# Yellow oat grass (Trisetum flavescens): leaf and fine-root metabolites from field plots

Yellow oat grass (Trisetum flavescens) is a perennial meadow grass. Leaves and fine roots were collected at peak biomass from plots of the Jena Experiment, a grassland biodiversity experiment with a gradient of sown species richness, and samples across the gradient are pooled. Metabolites were profiled by untargeted reversed-phase LC-MS in positive mode, and names are putative.

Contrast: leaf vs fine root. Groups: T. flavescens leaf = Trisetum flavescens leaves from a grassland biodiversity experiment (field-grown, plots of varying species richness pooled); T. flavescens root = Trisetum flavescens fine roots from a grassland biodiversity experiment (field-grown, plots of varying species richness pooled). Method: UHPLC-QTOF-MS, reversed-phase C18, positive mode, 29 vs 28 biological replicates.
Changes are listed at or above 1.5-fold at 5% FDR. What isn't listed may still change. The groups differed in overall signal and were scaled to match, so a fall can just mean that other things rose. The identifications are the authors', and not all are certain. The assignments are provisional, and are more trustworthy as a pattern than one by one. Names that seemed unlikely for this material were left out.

Of 58 compounds compared, 6 were higher and 2 lower in “T. flavescens leaf” than in “T. flavescens root”.

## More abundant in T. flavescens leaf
Vicenin III; 56x, 29/29 agree
LPC 18:3; 10x, 29/29 agree
LPE 18:3; 7.2x, 29/29 agree
Gallic acid; 4.1x, 29/29 agree
Pantothenic acid; 2.4x, 27/29 agree
Tyrosine; 2.1x, 28/29 agree

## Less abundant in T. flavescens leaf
Glutamine; 7.9x, 22/22 agree
Stachydrine; 2.6x, 26/29 agree

Leaves hold far more (about 56-fold) of a C-glycosyl flavone annotated as vicenin, a class typical of grass foliage. Leaves also carry roughly 7- to 10-fold more linolenic-acid lysophospholipids (LPC 18:3 and LPE 18:3). Fine roots contain more glutamine and the betaine stachydrine.